**Metabolites detected in mouse blood plasma after surgery with or without intestinal ischemia-reperfusion (negative-ion LC-MS)**

Blood plasma was taken from mice that underwent surgery alone, surgery combined with intestinal ischemia-reperfusion injury, or surgery with ischemia-reperfusion followed by fecal microbiota transplantation from healthy donors. The study uses these mice as a model of postoperative delirium, in which injury to the gut barrier and an altered gut microbiota are proposed to affect the brain. Metabolites were surveyed by untargeted reverse-phase liquid chromatography–mass spectrometry in negative ion mode, and the names below cover all groups together.

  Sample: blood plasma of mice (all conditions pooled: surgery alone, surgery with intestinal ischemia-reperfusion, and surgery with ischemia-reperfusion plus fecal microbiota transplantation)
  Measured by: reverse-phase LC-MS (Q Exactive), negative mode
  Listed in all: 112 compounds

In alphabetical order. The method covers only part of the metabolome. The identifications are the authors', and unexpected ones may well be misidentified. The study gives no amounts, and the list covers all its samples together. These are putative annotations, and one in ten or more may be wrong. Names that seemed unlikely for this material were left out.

  12-HEPE
  12-HETE
  13-HOTrE
  16-Hydroxyhexadecanoic acid
  2-Hydroxybutyric acid
  2-Oxobutanoic acid
  3-(3-Hydroxyphenyl)propanoic acid
  3-(3-Hydroxyphenyl)propionic acid sulfate
  3-Hydroxydecanoic acid
  3-Hydroxydodecanoic acid
  3-Hydroxyhexadecanoic acid
  3-Hydroxyoctanoic acid
  3-Methyl-2-oxovaleric acid
  4-Pyridoxic acid
  Adrenic acid
  Allantoin
  Arachidonic acid
  Ascorbic acid
  Aspartic acid
  Azelaic acid
  Capryloylglycine
  Catechol sulfate
  Cholesterol sulfate
  Citric acid
  Daidzein
  Daidzein 4'-sulfate
  Deoxycholic acid
  Docosahexaenoic acid
  Docosapentaenoic acid
  Dodecanedioic acid
  FA 16:1
  FA 18:2
  FA 20:2
  FA 20:3
  FA 22:4
  gamma-Glu-Leu
  Glucose
  Glutamic acid
  Glutamine
  Hexadecanedioic acid
  Indole-3-propionic acid
  Indolelactic acid
  Indoxyl sulfate
  Isovalerylglycine
  Ketoleucine
  Lauric acid
  LPC 14:0
  LPC 15:0
  LPC 16:0
  LPC 16:1
  LPC 17:0
  LPC 18:2
  LPC 18:3
  LPC 20:1
  LPC 20:3
  LPC 20:4
  LPC 20:5
  LPC 22:5
  LPC O-16:1
  LPC O-18:1
  LPE 16:0
  LPE 16:1
  LPE 18:0
  LPE 18:1
  LPE 18:2
  LPE 20:4
  LPE 22:5
  LPE 22:6
  LPI 16:0
  LPI 18:0
  p-Cresol sulfate
  Palmitic acid
  PC 16:0_18:2
  PC 16:0_22:6
  PC 18:1_18:2
  PC 36:2
  PC 36:3
  PC 40:6
  PE 16:0_18:1
  PE 16:0_20:4
  PE 18:0_20:4
  PE 34:2
  PE 36:2
  PE 36:3
  PE P-18:0/20:4
  PE P-18:0/22:6
  Phenol sulfate
  Phenylacetylglycine
  Phenylalanine
  PI 16:0_18:1
  PI 18:0_20:3
  PI 18:0_20:4
  PI 18:0_22:5
  PI 18:0_22:6
  PI 18:1_20:4
  PI 34:2
  PI 36:2
  PI 36:3
  PI 36:4
  PI 38:4
  Proline
  Protocatechuic acid
  Pseudouridine
  Pyruvic acid
  S1P
  Serine
  SM 34:1;O2
  Sulfate
  Tauro-beta-muricholic acid
  Taurochenodeoxycholic acid
  Uridine
  Xanthine

Many of the names are gut microbial or microbial–host co-metabolites, including indoxyl sulfate, p-cresol sulfate, phenol sulfate, indole-3-propionic acid, phenylacetylglycine and the secondary bile acid deoxycholic acid. Daidzein and its sulfate most likely come from soy in the chow. Lysophospholipids and phosphatidylinositols carrying polyunsaturated chains make up much of the lipid portion.